gamma-Glu-Leu (entries 1 to 153 of 306)

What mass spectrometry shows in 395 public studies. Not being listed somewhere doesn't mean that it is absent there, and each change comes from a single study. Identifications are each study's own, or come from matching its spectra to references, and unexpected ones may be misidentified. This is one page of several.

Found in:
• blood serum (Mus musculus)  36 studies
• blood plasma (Homo sapiens)  31 studies
• feces (Mus musculus)  26 studies
• feces (Homo sapiens)  24 studies
• blood serum (Homo sapiens)  22 studies
• liver (Mus musculus)  16 studies
• blood plasma (Mus musculus)  11 studies
• cecal contents (Mus musculus)  11 studies
• colon contents (Mus musculus)  8 studies
• blood serum (Rattus norvegicus)  8 studies
• urine (Homo sapiens)  6 studies
• blood plasma (Bos taurus)  4 studies
• brain (Mus musculus)  4 studies
• feces (Rattus norvegicus)  4 studies
• liver (Rattus norvegicus)  4 studies
• blood serum (Sus scrofa)  4 studies
• blood serum (Bos taurus)  3 studies
• intestinal contents (Mus musculus)  3 studies
• cecal contents (Rattus norvegicus)  3 studies
• feces (Bos taurus)  2 studies
• rectal contents (Bos taurus)  2 studies
• blood serum (Capra hircus)  2 studies
• intestinal contents (Cyprinus carpio)  2 studies
• blood plasma (Gallus gallus)  2 studies
• cecal contents (Gallus gallus)  2 studies
• seminal plasma (Homo sapiens)  2 studies
• lung (Mus musculus)  2 studies
• placenta (Mus musculus)  2 studies
• colon (Mus musculus)  2 studies
• gastrocnemius muscle (Mus musculus)  2 studies
• quadriceps muscle (Mus musculus)  2 studies
• liver (Oncorhynchus mykiss)  2 studies
• blood serum (Ovis aries)  2 studies
• cultured cells (Saccharomyces cerevisiae)  2 studies
• blood plasma (Sus scrofa)  2 studies
• mycelium (Verticillium dahliae)  2 studies
• skin (Ahaetulla prasina)  1 study
• jejunal contents (Anas platyrhynchos)  1 study
• skin (Anas platyrhynchos)  1 study
• larva (Anisakis simplex)  1 study
• hindgut (Apis mellifera)  1 study
• abdomen (Apis mellifera)  1 study
• leaf (Arabidopsis thaliana)  1 study
• leaf (Arabidopsis thaliana with Pseudomonas syringae)  1 study
• fine root (Arrhenatherum elatius)  1 study
• mycelium (Aspergillus fumigatus)  1 study
• polyp (Aurelia coerulea)  1 study
• polyp (Aurelia coerulea with Bacillus paramycoides)  1 study
• fruiting body (Auricularia heimuer)  1 study
• taproot (Beta vulgaris)  1 study
• midgut (Bombyx mori)  1 study
• whole organism (Bombyx mori)  1 study
• liver (Bos grunniens)  1 study
• rumen fluid (Bos grunniens)  1 study
• jejunum (Bos grunniens)  1 study
• jejunum (Bos grunniens with Escherichia coli)  1 study
• jejunum (Bos grunniens with Escherichia coli with Pediococcus pentosaceus)  1 study
• liver (Bos taurus)  1 study
• rumen epithelium (Bos taurus)  1 study
• colostrum (Bos taurus)  1 study
• fine root (Bromus erectus)  1 study
• cultured cells (Candida albicans)  1 study
• ovary (Canis lupus familiaris)  1 study
• blood serum (Canis lupus familiaris)  1 study
• blood plasma (Canis lupus familiaris)  1 study
• inflorescence (Cannabis sativa)  1 study
• skeletal muscle (Capra hircus)  1 study
• rectal contents (Capra hircus)  1 study
• ovary (Capra hircus)  1 study
• uterus (Capra hircus)  1 study
• shoot apical meristem (Carica papaya)  1 study
• feces (Cervus elaphus)  1 study
• antler tip mesenchyme (Cervus nippon)  1 study
• leaf (Chimonobambusa quadrangularis)  1 study
• cultured cells (Chlorella)  1 study
• fruit pith (Citrus reticulata)  1 study
• intestine (Ctenopharyngodon idella)  1 study
• mycelium (Cytospora chrysosperma)  1 study
• larva (Danio rerio)  1 study
• mycelium (Diaporthe nobilis with Bacillus velezensis)  1 study
• whole body (Drosophila melanogaster)  1 study
• head (Drosophila melanogaster)  1 study
• gut (Eisenia fetida)  1 study
• intestine (Eleutheronema tetradactylum)  1 study
• hepatopancreas (Eriocheir sinensis)  1 study
• blood serum (Felis catus)  1 study
• feces (Felis catus)  1 study
• fine root (Festuca rubra)  1 study
• mycelium (Fusarium oxysporum)  1 study
• blood plasma (Gallus gallus with Mycoplasma synoviae)  1 study
• intestinal contents (Gallus gallus)  1 study
• breast muscle (Gallus gallus)  1 study
• cecum (Gallus gallus)  1 study
• subcutaneous adipose tissue (Gallus gallus domesticus)  1 study
• leaf (Ginkgo biloba)  1 study
• cultured cells (Hannaella zeae)  1 study
• HEK293 cells (Homo sapiens)  1 study
• liver (Homo sapiens)  1 study
• saliva (Homo sapiens)  1 study
• myometrium (Homo sapiens)  1 study
• colorectal tumor (Homo sapiens)  1 study
• HepG2 cells (Homo sapiens)  1 study
• NCI-H28 cells (Homo sapiens)  1 study
• bronchoalveolar lavage fluid (Homo sapiens)  1 study
• colostrum (Homo sapiens)  1 study
• AGS cells (Homo sapiens)  1 study
• THLE-2 cells (Homo sapiens)  1 study
• skin fibroblasts (Homo sapiens)  1 study
• platelets (Homo sapiens)  1 study
• kidney (Homo sapiens)  1 study
• vitreous humor (Homo sapiens)  1 study
• biliary organoids (Homo sapiens)  1 study
• gastric cancer cell lines (Homo sapiens)  1 study
• colon (Homo sapiens)  1 study
• corneal epithelial cells (Homo sapiens)  1 study
• corneal epithelial cells (Homo sapiens with Panax notoginseng)  1 study
• A2780/DDP cells (Homo sapiens)  1 study
• breast (Homo sapiens)  1 study
• nasal lavage fluid (Homo sapiens)  1 study
• sputum (Homo sapiens)  1 study
• Ramos cells (Homo sapiens)  1 study
• PC-3M cells (Homo sapiens)  1 study
• skin (Homo sapiens)  1 study
• patient-derived xenograft tumor (Homo sapiens with Mus musculus)  1 study
• meconium (Homo sapiens)  1 study
• leukocytes (Homo sapiens)  1 study
• semen (Homo sapiens)  1 study
• MCF-7 cells (Homo sapiens)  1 study
• MDA-MB-231 cells (Homo sapiens)  1 study
• pancreatic islets (Homo sapiens)  1 study
• cervicovaginal fluid (Homo sapiens)  1 study
• glioblastoma xenograft (Homo sapiens with Mus musculus)  1 study
• pancreas (Homo sapiens)  1 study
• Panc 10.05 cells (Homo sapiens)  1 study
• ISE6 cells (Ixodes scapularis)  1 study
• ISE6 cells (Ixodes scapularis with Anaplasma phagocytophilum)  1 study
• ISE6 cells (Ixodes scapularis with Borrelia burgdorferi)  1 study
• ISE6 cells (Ixodes scapularis with Rickettsia buchneri)  1 study
• cultured cells (Klebsiella pneumoniae)  1 study
• fine root (Knautia arvensis)  1 study
• cultured cells (Komagataella phaffii)  1 study
• fine root (Lathyrus pratensis)  1 study
• forewing (Lycorma delicatula)  1 study
• hemolymph (Macrobrachium rosenbergii)  1 study
• hepatopancreas (Macrobrachium rosenbergii)  1 study
• seed (Medicago truncatula)  1 study
• fine root (Medicago x varia)  1 study
• glioblastoma (Mus musculus)  1 study
• chondrocytes (Mus musculus)  1 study
• duodenal contents (Mus musculus)  1 study
• jejunal contents (Mus musculus)  1 study
• ileal contents (Mus musculus)  1 study
• feces (Mus musculus with Romboutsia ilealis)  1 study